Title: Scorched esca-affected versus healthy Vitis vinifera 'Malvasia Fina' leaves: metabolite changes

In esca, fungi colonizing the grapevine trunk are linked to leaf symptoms that progress from chlorosis to scorched, necrotic stripes. Scorched leaves from esca-affected vines were compared with leaves from healthy vines in the same vineyard by untargeted liquid chromatography–mass spectrometry.

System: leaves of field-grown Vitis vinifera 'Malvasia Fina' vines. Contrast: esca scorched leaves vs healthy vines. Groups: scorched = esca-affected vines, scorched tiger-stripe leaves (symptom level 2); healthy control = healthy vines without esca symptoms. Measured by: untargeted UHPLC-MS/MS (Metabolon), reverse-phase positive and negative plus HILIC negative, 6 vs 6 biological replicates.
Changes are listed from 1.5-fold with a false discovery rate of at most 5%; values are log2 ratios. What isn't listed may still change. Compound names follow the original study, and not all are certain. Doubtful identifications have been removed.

Of 332 compounds compared, 78 were higher and 57 lower in “scorched” than in “healthy control”.

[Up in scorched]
metabolite	log2_fold_change	replicates_agreeing	q
Indole-3-carboxaldehyde	+4.3	6/6	4e-08
Glycerol	+3.2	6/6	8e-06
N-Acetylglutamine	+3.2	6/6	8e-07
2,4,6-Trihydroxybenzoic acid	+3.1	6/6	1e-05
4-Hydroxybenzaldehyde	+3.0	6/6	3e-07
Pterostilbene	+2.9	6/6	6e-05
LPC 16:0	+2.7	6/6	8e-07
2-Pyrrolidinone	+2.5	6/6	8e-06
Salicylate glucoside	+2.2	6/6	4e-08
N-Formylanthranilic acid	+2.1	6/6	8e-07
Apigenin	+2.1	6/6	0.0006
LPC 18:0	+2.1	6/6	4e-05
Maleic acid	+2.1	6/6	3e-06
Esculetin	+1.9	6/6	6e-05
Gluconic acid	+1.9	6/6	4e-05
Salicylic acid	+1.9	6/6	4e-07
beta-Cryptoxanthin	+1.9	6/6	0.001
Stachydrine	+1.9	6/6	4e-08
Galactitol	+1.9	6/6	2e-05
Citraconic acid or Glutaconic acid	+1.9	6/6	5e-06
4-Amino-5-hydroxymethyl-2-methylpyrimidine	+1.9	6/6	0.0001
Arabitol or Xylitol	+1.8	6/6	0.0003
Kaempferol	+1.8	6/6	7e-06
Azelaic acid	+1.7	6/6	2e-05
2-Isopropylmalic acid	+1.7	6/6	8e-07
3-(3-Amino-3-carboxypropyl)uridine (tentative)	+1.7	6/6	0.0006
PA 16:0_18:2 (tentative)	+1.6	6/6	0.001
Mannitol or Sorbitol	+1.6	6/6	5e-05
Imidazoleacetic acid	+1.5	6/6	4e-05
PC 16:0_16:0	+1.5	6/6	0.0005
Pipecolic acid	+1.5	6/6	5e-06
Glycerophosphoinositol (tentative)	+1.4	6/6	0.0001
2,3-Dihydroxyisovaleric acid	+1.4	6/6	3e-07
Thiamine	+1.4	3/3	0.001
Mannonic acid (tentative)	+1.3	6/6	5e-06
Erythritol	+1.3	6/6	4e-05
Abscisic acid	+1.3	6/6	5e-05
Maltose	+1.3	6/6	0.001
Putrescine	+1.2	6/6	0.003
PA 18:2_18:3 (tentative)	+1.2	6/6	0.0008
LPA 16:0	+1.2	6/6	0.0001
N-Acetylputrescine	+1.2	6/6	0.0001
2-Hydroxy-3-methylbutyric acid	+1.2	6/6	0.0001
Proline	+1.2	6/6	0.0006
Galactinol	+1.2	6/6	3e-05
Suberic acid	+1.2	6/6	0.0001
Sebacic acid	+1.1	6/6	0.002
Quercetin	+1.0	6/6	1e-05
Glycerophosphoglycerol	+1.0	6/6	0.0005
4-Acetamidobutanoic acid	+1.0	6/6	0.002
3-Methylglutaric acid or 2-Methylglutaric acid	+0.9	6/6	0.0008
N-Methylproline	+0.9	6/6	0.003
Kynurenine	+0.9	6/6	0.0009
Glutamine	+0.9	6/6	0.0001
Chrysoeriol	+0.9	6/6	0.02
Sedoheptulose	+0.9	6/6	0.0001
Sedoheptulose 7-phosphate	+0.8	6/6	0.0004
Fructose	+0.8	6/6	1e-05
PC 18:0_18:1	+0.8	6/6	0.002
LPC 18:1	+0.8	6/6	0.02
N-Acetylasparagine	+0.7	6/6	0.02
Adipic acid	+0.7	5/6	0.04
PC 16:0_18:1	+0.7	6/6	0.01
PA 16:0_18:3 (tentative)	+0.7	6/6	0.005
Dihydroorotic acid	+0.7	6/6	0.002
PE 16:0_18:1	+0.7	6/6	0.002
Glycerophosphoserine (tentative)	+0.7	6/6	0.003
CAR 2:0	+0.7	6/6	0.0002
Hydroxyproline	+0.7	6/6	0.0005
PC 18:1_18:2 (tentative)	+0.7	6/6	0.001
3-Hydroxybutyric acid	+0.6	6/6	0.009
Carnitine	+0.6	6/6	0.003
Caproic acid	+0.6	6/6	0.02
Ribose	+0.6	6/6	0.01
N-Acetylaspartic acid	+0.6	6/6	0.002
Arabinose	+0.6	6/6	0.0005
Gentisic acid 5-glucoside	+0.6	6/6	9e-05

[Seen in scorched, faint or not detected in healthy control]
compound	replicates_detected
Protocatechuic acid	6/6

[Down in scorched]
compound	log2_fold_change	replicates_agreeing	q
O-Acetylhomoserine	-3.2	6/6	3e-05
Deoxyguanosine	-2.6	2/2	0.0003
Tyramine	-2.5	6/6	0.009
Phenylalanine	-1.7	6/6	6e-07
5'-Methylthioadenosine	-1.6	6/6	0.006
Phenethylamine	-1.5	6/6	5e-05
MGMG 18:3 (tentative)	-1.5	6/6	5e-05
Ala-Leu	-1.4	5/5	0.001
Hypoxanthine	-1.4	6/6	5e-05
N-Acetylarginine	-1.4	6/6	1e-05
S-Methylmethionine	-1.3	6/6	0.002
DGMG 18:3 (tentative)	-1.3	6/6	0.003
Dimethylethanolamine	-1.3	6/6	0.0001
2-Oxoarginine (tentative)	-1.2	6/6	3e-06
Shikimic acid	-1.2	6/6	0.0001
Nicotinamide riboside	-1.1	6/6	0.0001
Asparagine	-1.1	6/6	5e-05
Lysine	-1.1	6/6	1e-05
Phe-Ala	-1.1	5/5	0.0005
Dehydroascorbic acid	-1.1	6/6	0.0008
3-Methylcytidine	-1.1	6/6	5e-05
N-Acetylglutamic acid	-1.1	6/6	4e-06
Glutamic acid	-1.0	6/6	1e-05
3-Methyl-2-oxovaleric acid	-1.0	3/3	0.003
NMN	-1.0	6/6	0.0001
N-Acetylthreonine	-1.0	6/6	6e-06
Citramalic acid	-1.0	6/6	0.001
myo-Inositol	-0.9	6/6	4e-05
Val-Leu	-0.9	4/4	0.002
1-Methyladenine	-0.9	6/6	0.0008
2,3-Dihydroxybutyric acid	-0.9	6/6	4e-05
Phe-Gly	-0.9	6/6	0.0008
NAD+	-0.9	6/6	0.003
Ribonic acid	-0.8	6/6	2e-06
UDP-N-acetylglucosamine or UDP-N-acetylgalactosamine	-0.8	6/6	0.02
Erythronic acid (tentative)	-0.8	6/6	6e-06
Phenyl glucoside	-0.8	6/6	0.001
Pheophytin a	-0.8	6/6	4e-05
2,4-Dihydroxybutanoic acid	-0.8	6/6	0.0006
2-Oxoglutaric acid	-0.8	6/6	0.03
Pyridoxamine	-0.8	6/6	0.0003
Cytidine	-0.8	6/6	0.001
SQMG 18:3 (tentative)	-0.8	6/6	0.0008
Pyridoxamine 5'-phosphate	-0.8	6/6	0.0002
Ribulonic acid or Xylulonic acid or Lyxonic acid (tentative)	-0.7	6/6	4e-05
Leucine	-0.7	6/6	0.0007
Pheophorbide A	-0.7	6/6	4e-05
Valine	-0.7	6/6	0.0002
Methionine sulfoxide	-0.7	6/6	0.002
N-Acetylserine	-0.7	6/6	0.0008
SQDG 16:0_18:3	-0.7	6/6	0.0002
Threonine	-0.7	6/6	0.0007
Inosine	-0.7	6/6	0.008
Tyrosine	-0.6	6/6	6e-05
Lactic acid	-0.6	6/6	0.003
Leu-Ala	-0.6	6/6	0.003
Digalactosylglycerol (tentative)	-0.6	6/6	0.001

Indole-3-carboxaldehyde, glycerol and lysophosphatidylcholines (LPC 16:0, LPC 18:0) rise strongly, consistent with membrane lipid breakdown in damaged tissue. Salicylic acid and salicylate glucoside are also higher, while phenylalanine, tyramine and several other amino acids and amines are lower. Scorched leaves contain dying tissue, so part of the change reflects necrosis.